PS 16:0_16:1

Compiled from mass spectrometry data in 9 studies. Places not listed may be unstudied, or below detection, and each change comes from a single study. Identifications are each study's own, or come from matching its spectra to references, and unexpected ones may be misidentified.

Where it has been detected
- cultured cells (Candida albicans) — 2 studies
- cultured cells (Candida glabrata) — 1 study
- whole adult (Drosophila melanogaster) — 1 study
- HEK293T cells (Homo sapiens) — 1 study
- saliva (Homo sapiens) — 1 study
- HepG2 cells (Homo sapiens) — 1 study
- cultured cells (Komagataella phaffii) — 1 study
- alveolar macrophages (Mus musculus) — 1 study

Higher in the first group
- ASN2 deletion vs wild type, both 3 h in DMEM, in Candida glabrata cells incubated in DMEM: 1.8x (n=6)
- palmitate (0.25 mM, 24 h) vs untreated, in human HepG2 hepatoma cells: 1.9x (n=3)

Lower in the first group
- ACAA1 deletion vs wild type, both 3 h in DMEM, in Candida glabrata cells incubated in DMEM: 1.9x (n=6)